**Plasma lipids in late- versus early-stage steroid-induced osteonecrosis of the femoral head in humans**

Osteonecrosis of the femoral head is the death of bone tissue in the hip joint after its blood supply fails, and it eventually leads to collapse of the femoral head. One common cause is a short course of high-dose glucocorticoids. Here, fasting plasma lipids from steroid-induced cases in the advanced ARCO stages III/IV, where the femoral head has collapsed or the joint has degenerated, were compared with those from cases in the early, pre-collapse stages I/II.

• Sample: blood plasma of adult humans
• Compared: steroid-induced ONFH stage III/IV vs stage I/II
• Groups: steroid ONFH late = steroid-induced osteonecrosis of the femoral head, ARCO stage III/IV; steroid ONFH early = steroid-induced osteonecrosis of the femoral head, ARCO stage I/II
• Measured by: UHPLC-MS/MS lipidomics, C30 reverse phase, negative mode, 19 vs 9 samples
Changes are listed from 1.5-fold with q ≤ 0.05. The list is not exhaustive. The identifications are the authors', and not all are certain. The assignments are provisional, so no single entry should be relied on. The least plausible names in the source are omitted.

Of 80 compounds compared, none was higher and 2 lower in “steroid ONFH late” than in “steroid ONFH early”.

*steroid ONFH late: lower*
• PE O-18:0_22:4  1.8x, q=0.04
• PE P-18:0/22:5  1.7x, q=0.04

Both lipids found to differ are ether-linked phosphatidylethanolamines carrying a stearyl (18:0) ether or vinyl-ether chain and a 22-carbon polyunsaturated acyl chain, and both are moderately lower in advanced disease. The two groups are different patients, so age, duration of disease and steroid exposure may differ along with stage.